# Escherichia coli-conditioned versus fresh DMEM/F12 medium: metabolite changes (HILIC LC-MS, negative mode)

Escherichia coli was grown anaerobically in DMEM/F12 to stationary phase, and the filtered cell-free supernatant was compared with uninoculated medium. Compounds that rise were secreted or made by the bacteria, and compounds that fall were taken up or broken down. The study used such conditioned medium to search for bacterial metabolites that suppress adiponectin secretion by fat cells.

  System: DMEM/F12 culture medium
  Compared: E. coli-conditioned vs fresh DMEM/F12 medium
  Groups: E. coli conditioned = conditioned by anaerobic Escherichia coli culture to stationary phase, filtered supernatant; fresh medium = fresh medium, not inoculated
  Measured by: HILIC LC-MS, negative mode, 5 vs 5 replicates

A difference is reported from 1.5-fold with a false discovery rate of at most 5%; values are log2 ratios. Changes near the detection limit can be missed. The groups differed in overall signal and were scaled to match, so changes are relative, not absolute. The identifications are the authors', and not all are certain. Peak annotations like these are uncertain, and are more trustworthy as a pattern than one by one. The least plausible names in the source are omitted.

Of 55 compounds compared, 7 were higher and 16 lower in “E. coli conditioned” than in “fresh medium”.

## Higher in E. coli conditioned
Compound	Log2 ratio
Hydroxyisocaproic acid	+4.1
Lactic acid	+4.0
Indolelactic acid	+2.9
Hydroxyphenyllactic acid	+2.3
Phenyllactic acid	+1.6
Succinic acid	+1.6
Pseudouridine	+1.3

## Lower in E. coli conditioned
Name	Log2 ratio
Deoxyguanosine	-10.2
Uridine	-8.5
Serine	-7.3
CMP	-5.9
Adenine	-5.8
Ala-Gln	-5.5
N-Acetylglucosamine 1-phosphate	-5.2
Uracil	-5.1
Glyceric acid	-4.8
Pyruvic acid	-4.7
Aspartic acid	-3.5
Xanthosine	-3.0
5'-Methylthioadenosine	-3.0
Gluconic acid	-1.2
3-Methyl-2-oxobutanoic acid	-0.9
Glutamic acid	-0.6

Lactic acid and a family of reduced amino-acid-derived 2-hydroxy acids rise: hydroxyisocaproic, indolelactic, hydroxyphenyllactic and phenyllactic acids. This fits anaerobic fermentation, as does the rise in succinate. Pyruvate, serine, aspartate and many nucleosides and nucleobases, deoxyguanosine and uridine most of all, fall sharply, consistent with use by the growing bacteria.